Title: Leaf flavonoids of Ficus deltoidea var. angustifolia versus var. deltoidea from Kuala Terengganu

Ficus deltoidea is a Malaysian medicinal plant whose seven varieties are difficult to separate by leaf shape, which complicates quality control of herbal products. Leaves of var. angustifolia and var. deltoidea growing at Kuala Terengganu were extracted in aqueous methanol and profiled by UHPLC-TOF mass spectrometry. The detected compounds are flavone O- and C-glycosides, which the study uses as chemical markers of variety.

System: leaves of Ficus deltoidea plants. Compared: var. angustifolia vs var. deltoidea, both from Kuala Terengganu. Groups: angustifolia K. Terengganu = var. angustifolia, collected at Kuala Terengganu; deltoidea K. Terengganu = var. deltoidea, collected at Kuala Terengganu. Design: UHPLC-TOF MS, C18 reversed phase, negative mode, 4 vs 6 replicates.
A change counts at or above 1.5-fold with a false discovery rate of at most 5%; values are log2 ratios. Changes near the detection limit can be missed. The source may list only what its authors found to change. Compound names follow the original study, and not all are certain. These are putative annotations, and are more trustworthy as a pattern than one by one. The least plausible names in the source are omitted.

Of 12 compounds compared, 2 were higher and 8 lower in “angustifolia K. Terengganu” than in “deltoidea K. Terengganu”.

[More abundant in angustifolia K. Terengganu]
Isovitexin: +2.2, 4/4 agree, q=0.007
Isovitexin 2''-O-rhamnoside: +1.2, 4/4 agree, q=0.04

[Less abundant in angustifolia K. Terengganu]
Rhoifolin: -8.3, 4/4 agree, q=0.001
Schaftoside: -8.0, 4/4 agree, q=5e-05
Isoschaftoside: -5.1, 4/4 agree, q=0.004
6-C-Xylopyranosyl-8-C-arabinopyranosylapigenin: -5.0, 3/3 agree, q=0.0008
Apigenin 6,8-di-C-arabinoside: -4.2, 3/3 agree, q=0.0003
Vicenin III: -3.9, 4/4 agree, q=0.03
6-C-Arabinopyranosyl-8-C-xylopyranosylapigenin: -3.8, 3/3 agree, q=0.004
Orientin 2''-O-rhamnoside: -2.9, 4/4 agree, q=0.004

Var. deltoidea leaves contain far more rhoifolin (an apigenin 7-O-neohesperidoside), schaftoside and related apigenin di-C-glycosides. Var. angustifolia is richer in isovitexin and its 2''-O-rhamnoside.